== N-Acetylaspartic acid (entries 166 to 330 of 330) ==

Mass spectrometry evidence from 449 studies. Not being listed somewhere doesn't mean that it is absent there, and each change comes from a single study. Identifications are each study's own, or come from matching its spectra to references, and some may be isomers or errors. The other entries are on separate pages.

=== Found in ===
* seed (Medicago truncatula) — 1 study
* glioblastoma (Mus musculus) — 1 study
* cecal contents (Mus musculus with Clostridioides difficile) — 1 study
* duodenal contents (Mus musculus) — 1 study
* jejunal contents (Mus musculus) — 1 study
* ileal contents (Mus musculus) — 1 study
* sperm (Mus musculus) — 1 study
* skin (Mus musculus) — 1 study
* blood (Mus musculus) — 1 study
* testis (Mus musculus) — 1 study
* femur (Mus musculus) — 1 study
* bone marrow-derived macrophages (Mus musculus) — 1 study
* heart left ventricle (Mus musculus) — 1 study
* feces (Mus musculus with Rhizopus microsporus) — 1 study
* Kupffer cells (Mus musculus) — 1 study
* jejunum (Mus musculus) — 1 study
* medial prefrontal cortex (Mus musculus) — 1 study
* tumor-associated macrophages (Mus musculus) — 1 study
* frontal lobe (Mus musculus) — 1 study
* 4T1 tumor (Mus musculus) — 1 study
* MSIE cells (Mus musculus) — 1 study
* MC3T3-E1 cells (Mus musculus) — 1 study
* intestine (Mus musculus) — 1 study
* mammary epithelial organoids (Mus musculus) — 1 study
* liver tumor (Mus musculus) — 1 study
* colorectal tumor (Mus musculus) — 1 study
* subcutaneous adipose tissue (Mus musculus) — 1 study
* colonic contents (Mus musculus) — 1 study
* brown adipocytes (Mus musculus) — 1 study
* gut contents (Mus musculus) — 1 study
* intestinal contents (Mus musculus with Escherichia coli) — 1 study
* stomach (Mus musculus) — 1 study
* kidney (Mus musculus) — 1 study
* small intestinal content (Mus musculus) — 1 study
* lens (Mus musculus) — 1 study
* lens fiber cells (Mus musculus) — 1 study
* skeletal muscle (Mus musculus) — 1 study
* visceral white adipose tissue (Mus musculus) — 1 study
* embryonic stem cells (Mus musculus) — 1 study
* prostate (Mus musculus) — 1 study
* placenta (Mus musculus) — 1 study
* fetal serum (Mus musculus) — 1 study
* entorhinal cortex (Mus musculus) — 1 study
* primary visual cortex (Mus musculus) — 1 study
* urine (Mus musculus) — 1 study
* embryonic fibroblasts (Mus musculus) — 1 study
* striatum (Mus musculus) — 1 study
* bone marrow stromal cells (Mus musculus) — 1 study
* bone marrow monocytes (Mus musculus) — 1 study
* blood serum (Oreochromis niloticus) — 1 study
* blood plasma (Oryctolagus cuniculus) — 1 study
* longissimus dorsi muscle (Oryctolagus cuniculus) — 1 study
* abdominal aorta (Oryctolagus cuniculus) — 1 study
* grain (Oryza sativa) — 1 study
* blood plasma (Ovis aries) — 1 study
* feces (Ovis aries) — 1 study
* blood serum (Ovis aries) — 1 study
* feces (Panthera tigris altaica) — 1 study
* colon (Rattus norvegicus) — 1 study
* kidney (Rattus norvegicus) — 1 study
* myocardium (Rattus norvegicus) — 1 study
* trigeminal nucleus caudalis (Rattus norvegicus) — 1 study
* urine (Rattus norvegicus) — 1 study
* left ventricle (Rattus norvegicus) — 1 study
* hippocampus (Rattus norvegicus) — 1 study
* feces (Rhinolophus ferrumequinum) — 1 study
* cultured cells (Saccharomyces cerevisiae) — 1 study
* cultured cells (Schizosaccharomyces pombe) — 1 study
* intestine (Seriola dumerili) — 1 study
* intestinal contents (Siniperca chuatsi) — 1 study
* biceps femoris muscle (Sus scrofa) — 1 study
* cervix (Sus scrofa) — 1 study
* endometrium (Sus scrofa) — 1 study
* colon contents (Sus scrofa) — 1 study
* placenta (Sus scrofa) — 1 study
* milk (Sus scrofa) — 1 study
* longissimus dorsi muscle (Sus scrofa) — 1 study
* jejunal contents (Sus scrofa) — 1 study
* IPEC-J2 cells (Sus scrofa) — 1 study
* IPEC-J2 cells (Sus scrofa with Porcine epidemic diarrhea virus) — 1 study
* IPEC-J2 cells (Sus scrofa with Rotavirus A) — 1 study
* IPEC-J2 cells (Sus scrofa with Rotavirus A with Porcine epidemic diarrhea virus) — 1 study
* larva (Thitarodes xiaojinensis with Ophiocordyceps sinensis) — 1 study
* feces (Trachemys scripta elegans) — 1 study
* leaf (Vitis vinifera) — 1 study
* compost (microbial community) — 1 study
* supragingival dental plaque (microbial community with Homo sapiens) — 1 study

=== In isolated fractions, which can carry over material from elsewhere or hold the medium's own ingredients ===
* cultured cells, culture medium (Akkermansia muciniphila) — 1 study
* root apoplastic fluid, culture medium (Brassica rapa with Pseudomonas sp.) — 1 study
* cultured cells, culture medium (Enterococcus faecalis) — 1 study
* cultured cells, culture medium (Gardnerella vaginalis) — 1 study
* PANC-1 cells, culture medium (Homo sapiens) — 1 study
* urine, extracellular vesicles (Homo sapiens) — 1 study
* Ect1/E6E7 cells, culture medium (Homo sapiens with Gardnerella vaginalis) — 1 study
* Ect1/E6E7 cells, culture medium (Homo sapiens with Lactobacillus crispatus) — 1 study
* End1/E6E7 cells, culture medium (Homo sapiens) — 1 study
* End1/E6E7 cells, culture medium (Homo sapiens with Gardnerella vaginalis) — 1 study
* End1/E6E7 cells, culture medium (Homo sapiens with Lactobacillus crispatus) — 1 study
* VK2/E6E7 cells, culture medium (Homo sapiens) — 1 study
* VK2/E6E7 cells, culture medium (Homo sapiens with Gardnerella vaginalis) — 1 study
* VK2/E6E7 cells, culture medium (Homo sapiens with Lactobacillus crispatus) — 1 study
* glioblastoma stem cells, culture medium (Homo sapiens) — 1 study
* glioblastoma stem cells, culture medium (Homo sapiens with Rattus norvegicus) — 1 study
* red blood cells, erythrocytes (Homo sapiens) — 1 study
* cultured cells, culture medium (Lactobacillus crispatus) — 1 study
* cultured cells, culture medium (Morganella morganii) — 1 study
* MSIE cells, culture medium (Mus musculus) — 1 study
* cultured cells, culture medium (Proteus mirabilis) — 1 study
* cultured cells, culture medium (Providencia stuartii) — 1 study
* brain organoids, culture medium (Rattus norvegicus) — 1 study

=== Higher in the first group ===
* human T cells expanded in culture from peripheral blood mononuclear cells after anti-CD3/CD28 activation | 10 mM lactic acid vs control medium (12 days) | 2.1-fold (n=4)
* EDTA blood plasma of adults | transplant recipients without GvHD (day 90) vs healthy sibling donors | 1.6-fold (n=31)
* blood serum of adults | anemia of chronic renal failure vs healthy controls | 5.8-fold (n=20)
* brain of mouse embryos in late gestation | embryonic day 19.5 vs 15.5 | 1.7-fold (n=6)
* brain heart infusion broth culture medium of Fusobacterium mortiferum ATCC 25557 | broth after Fusobacterium mortiferum growth vs uninoculated broth | 1.8-fold (n=4)
* Streptococcus suis ATCC 700794 cells grown in Todd-Hewitt broth to exponential phase | tylosin-selected macrolide-resistant strain vs sensitive parent strain | 40-fold (n=6)
* BHI culture supernatant of Parabacteroides distasonis NSP007 | live P. distasonis culture vs heat-killed inoculum (24 h in BHI) | 1.5-fold (n=3)
* culture supernatant of human Ect1/E6E7 ectocervical epithelial cells | live G. vaginalis (24 h) vs untreated | 14-fold (n=3)
* culture supernatant of human Ect1/E6E7 ectocervical epithelial cells | live L. crispatus (24 h) vs untreated | 3.4-fold (n=3)
* immortalized mouse embryonic fibroblasts (Pkm2 floxed, Cre-ER) | Pkm2 knockout (4-hydroxytamoxifen-induced Cre-ER) vs wild type | 3.9-fold (n=4)
* culture supernatant of human End1/E6E7 endocervical epithelial cells | live G. vaginalis (24 h) vs untreated | 1.6-fold (n=3)
* stool of human infants vs stool of postpartum mothers | infants vs their mothers, 3 months postpartum | 6.9-fold (n=41)
* feces of mice | total lung irradiation vs no irradiation | 2.1-fold (n=6)
* feces of gnotobiotic C57BL/6J mice | bacterial colonization vs germ-free, at 9 weeks | 5.2-fold (n=4)
* feces of gnotobiotic C57BL/6J mice | bacteria plus yeast colonization vs germ-free, at 9 weeks | 7.3-fold (n=4)
* human feces | infants vs their mothers | 1.5-fold (n=65)
* human feces | inflammatory bowel disease vs healthy controls | 3.8-fold (n=43)
* colon feces of adult male C57BL/6J mice | subarachnoid hemorrhage vs sham (24 h) | 1.8-fold (n=7)
* human H9 embryonic stem cells | PRODH knockdown vs scrambled shRNA, naive state (RSeT) | 1.6-fold (n=6)
* kidney of Sprague-Dawley rats | podophyllotoxin (20 mg/kg/day) vs control | 2.5-fold (n=7)
* leaves of field-grown Vitis vinifera 'Malvasia Fina' vines | esca scorched leaves vs healthy vines | 1.5-fold (n=6)
* liver of mouse embryos in late gestation | embryonic day 19.5 vs 15.5 | 4-fold (n=6)
* liver tissue of mice with MAFLD-associated hepatocellular carcinoma | intermittent fasting vs control | 5.9-fold (n=5)
* lung tissue of mice | LPS-induced acute lung injury vs PBS | 6-fold (n=10)
* lung of female ApoE-/- mice | cigarette smoke vs filtered air, 3 months | 1.8-fold (n=9)
* lung of female ApoE-/- mice | cigarette smoke vs filtered air, 6 months | 2.5-fold (n=9)
* lyophilized dairy products made from cow's milk | yogurt (fermented) vs non-fermented milk | quantified only in yogurt (n=5)
* immortalized mouse small intestinal epithelial (MSIE) cells | 2 mM butyrate (2 days) vs untreated | 1.8-fold (n=4)
* human NCI-H2452 pleural mesothelioma cells | NF2 knockout vs control sgRNA | 3.1-fold (n=6)
* skin biopsies from the lower leg of older human adults | chronic venous ulcer edge vs unwounded skin | 1.6-fold (n=9)
* culture supernatant of human THP-1 monocytic cells | live G. vaginalis vs untreated | 2.8-fold (n=3)
* culture supernatant of human VK2/E6E7 vaginal epithelial cells | live G. vaginalis (24 h) vs untreated | 5.1-fold (n=3)
* culture supernatant of human VK2/E6E7 vaginal epithelial cells | live L. crispatus (24 h) vs untreated | 2.7-fold (n=3)

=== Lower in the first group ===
* abdominal aorta of New Zealand white rabbits | balloon-injury atherosclerosis vs sham operation | 4.2-fold (n=6)
* EDTA blood plasma of adults | acute GvHD onset vs no GvHD, both after allogeneic stem cell transplant | 1.8-fold (n=12)
* brain of ICR mice | Coxsackievirus A6 infection (3 dpi) vs uninfected | 1.7-fold (n=6)
* cecal contents of male C57BL/6J mice | high-fat diet vs normal chow, both under normal light/dark cycle | 1.9-fold (n=6)
* definitive endoderm cells differentiated from human pluripotent stem cells vs human pluripotent stem cells | definitive endoderm vs pluripotent stem cells, wild type | 1.5-fold (n=8)
* duodenal contents of male C57BL/6 mice | 30% alcohol (8 weeks) vs no alcohol | 2.7-fold (n=6)
* feces of female C57BL/6J mice | live vs heat-inactivated oral C. muridarum, day 7 | 1.6-fold (n=6)
* feces of mice | non-absorbable antibiotics vs saline, both after total lung irradiation | 1.9-fold (n=6)
* feces of male C57BL/6J mice | cefaclor exposure vs no antibiotic | 2.6-fold (n=10)
* feces of mice | high-fat diet vs control diet | 2.1-fold (n=3)
* feces of female C57BL/6J mice | antibiotic treatment vs untreated | 17-fold (n=8)
* hearts of 15-week-old male FVB mice | ErbB2 knock-in plus ERRα knockout vs ErbB2 knock-in alone | 3.8-fold (n=8)
* hippocampus of male C57BL/6J mice | chronic unpredictable mild stress (4 weeks) vs unstressed control | 2.1-fold (n=6)
* subcutaneous xenograft tumors of human Lu-139 small cell lung cancer cells in NOG mice | niacin-free diet vs normal diet, both with GNE-617 | 2.9-fold (n=4)
* subcutaneous xenograft tumors of human Lu-139 small cell lung cancer cells in NOG mice | GNE-617 vs untreated, both on niacin-free diet | 3.6-fold (n=4)
* lung of female ApoE-/- mice | smoking cessation after 3 months vs continued cigarette smoke, 6 months | 1.6-fold (n=9)
* culture medium (<3 kDa fraction) of immortalized mouse small intestinal epithelial (MSIE) cells | 2 mM butyrate (2 days) vs untreated | 1.9-fold (n=4)
* pancreatic tissue from patients with pancreatic ductal adenocarcinoma | PDAC tumor vs non-tumor pancreatic tissue | 2.3-fold (n=33)
* dorsolateral prostate lobes of 24-week-old FVB mice | Hi-MYC vs wild type, both on control diet | 1.6-fold (n=6)
* dorsolateral prostate lobes of 24-week-old FVB mice | Hi-MYC vs wild type, both on high-fat diet | 1.6-fold (n=6)
* Lu-139 small cell lung carcinoma xenograft tumours grown subcutaneously in NOG mice | GNE-617 (collected day 7) vs no inhibitor, both on niacin-free diet | 3.3-fold (n=5)

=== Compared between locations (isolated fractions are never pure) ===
* Mus musculus | colonic vs duodenal contents, control mice | 3-fold higher (n=6)